**Small molecules in human follicular fluid from IVF patients without endometriosis (HILIC negative mode)**

Follicular fluid was aspirated from ovarian follicles at oocyte retrieval from women undergoing IVF or ICSI whose infertility was due to tubal or male factors and who had no endometriosis. Before retrieval, ovaries were stimulated with gonadotropin under a GnRH antagonist protocol, and oocyte maturation was triggered with human chorionic gonadotropin 36 hours earlier. Follicular fluid forms largely from blood plasma filtered across the follicle wall, supplemented by secretions of granulosa and theca cells. Metabolites were extracted and measured by untargeted hydrophilic-interaction LC-MS in negative ion mode.

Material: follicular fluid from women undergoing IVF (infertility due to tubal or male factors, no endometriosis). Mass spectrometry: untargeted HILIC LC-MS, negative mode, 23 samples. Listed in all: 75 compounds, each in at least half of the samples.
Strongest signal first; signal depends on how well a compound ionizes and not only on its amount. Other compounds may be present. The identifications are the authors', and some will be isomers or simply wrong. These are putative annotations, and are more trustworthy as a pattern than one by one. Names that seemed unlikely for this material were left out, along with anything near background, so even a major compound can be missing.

rank,molecule,found in
1,3-Methyl-2-oxovaleric acid,23/23
2,Lactic acid,23/23
3,Dehydroepiandrosterone sulfate,23/23
4,Palmitic acid,23/23
5,Androsterone sulfate,23/23
6,p-Cresol sulfate,23/23
7,Indoxyl sulfate,23/23
8,Pyruvic acid,23/23
9,Cholesterol sulfate,23/23
10,2-Hydroxyisobutyric acid,23/23
11,Adrenic acid,23/23
12,Arachidonic acid,23/23
13,Myristic acid,23/23
14,Docosahexaenoic acid,23/23
15,Pyroglutamic acid,23/23
16,3-Hydroxybutyric acid,23/23
17,alpha-Linolenic acid,23/23
18,Taurine,23/23
19,2-Hydroxy-3-methylbutyric acid,23/23
20,Lauric acid,23/23
21,Succinic acid,23/23
22,Estrone sulfate,23/23
23,"1,5-Anhydroglucitol",23/23
24,Glycodeoxycholic acid,23/23
25,Isoleucine,23/23
26,CMPF,23/23
27,Chenodeoxycholic acid,23/23
28,Taurodeoxycholic acid,23/23
29,Pseudouridine,23/23
30,Benzoic acid,23/23
31,2-Hydroxyisocaproic acid,23/23
32,PE 16:0_18:2,23/23
33,3-Hydroxydecanoic acid,23/23
34,Hippuric acid,23/23
35,Estradiol,23/23
36,N-Acetylaspartic acid,23/23
37,N-Acetylserine,23/23
38,13-HODE,23/23
39,LPE 18:1,23/23
40,N-Acetylphenylalanine,23/23
41,Deoxycholic acid,23/23
42,Citric acid,23/23
43,Inosine,23/23
44,Uracil,23/23
45,EPA,23/23
46,Fructose,23/23
47,Phenyllactic acid,23/23
48,Phenylacetylglutamine,23/23
49,Acetylglycine,23/23
50,Pantothenic acid,23/23
51,Hydroxyproline,23/23
52,Gluconic acid,23/23
53,Allantoin,21/23
54,Thymidine,23/23
55,Indole-3-acetic acid,23/23
56,Kynurenic acid,23/23
57,Creatine,23/23
58,"9,10-DiHOME",23/23
59,Octadecanedioic acid,23/23
60,Indolelactic acid,23/23
61,Hexadecanedioic acid,23/23
62,3-Hydroxy-3-methylglutaric acid,23/23
63,Tryptophan,21/23
64,Hypoxanthine,23/23
65,Glucuronic acid,23/23
66,4-Hydroxyphenylpyruvic acid,23/23
67,Threonic acid,23/23
68,N-Acetylleucine,21/23
69,Cholic acid,23/23
70,Azelaic acid,23/23
71,Acesulfame,15/23
72,Glutamic acid,23/23
73,N-Acetylalanine,23/23
74,Glycine,23/23
75,Guanosine,22/23

Sulfated steroids rank high, including dehydroepiandrosterone sulfate, androsterone sulfate and cholesterol sulfate, alongside estrone sulfate and estradiol. These reflect the steroid-producing follicle wall and circulating conjugates. Gut microbial products such as p-cresol sulfate and indoxyl sulfate are also prominent, consistent with the fluid's origin from plasma.